**Metabolites in wild-type C57BL/6N mouse plasma (reversed-phase C18, positive ion mode)**

Lithium-heparin plasma was prepared from blood drawn by retro-orbital puncture under isoflurane from 16-week-old wild-type C57BL/6N male and female mice. Methanol extracts were analysed by untargeted reversed-phase chromatography on a Hypersil GOLD C18 column with high-resolution mass spectrometry in positive ion mode.

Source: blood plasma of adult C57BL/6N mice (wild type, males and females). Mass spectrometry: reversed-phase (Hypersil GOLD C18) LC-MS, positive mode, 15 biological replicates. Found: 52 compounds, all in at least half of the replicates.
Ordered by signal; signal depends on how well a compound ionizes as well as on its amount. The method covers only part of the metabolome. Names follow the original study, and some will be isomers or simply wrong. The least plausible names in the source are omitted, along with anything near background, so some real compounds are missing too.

Leucine; Phenylalanine; Tryptophan; Tyrosine; Valine; Methionine; CAR 2:0; Pyroglutamic acid; Uric acid; Proline; Carnitine; Lysine; CAR 3:0; Citric acid; Nicotinamide; Kynurenine; Pantothenic acid; Pipecolic acid; Phenylacetylglycine; CAR 4:0; S1P; Hippuric acid; Indole-3-propionic acid; Indolelactic acid; Asparagine; Histidine; 3-Hydroxybutyric acid.
Ornithine; Corticosterone; Urocanic acid; Uracil; Taurocholic acid; Isovalerylglycine; 2-Aminoadipic acid; Methionine sulfoxide; Uridine; Indole-3-acetic acid; Riboflavin; 3-Methylhistidine; CAR 6:0; Thymidine; 5'-Methylthioadenosine; Kynurenic acid; Xanthurenic acid; 3-Hydroxyisovaleric acid; Nicotinic acid; 4-Pyridoxic acid; CAR 10:0; Deoxycholic acid; Pyridoxal; 1-Methyladenosine; Bilirubin.

Essential amino acids, leucine, phenylalanine and tryptophan, give the largest signals, followed by tyrosine, valine and methionine. Acetylcarnitine and free carnitine are prominent among the carnitines. Corticosterone, the main glucocorticoid in mice, is detected and can rise with handling and anaesthesia at blood collection.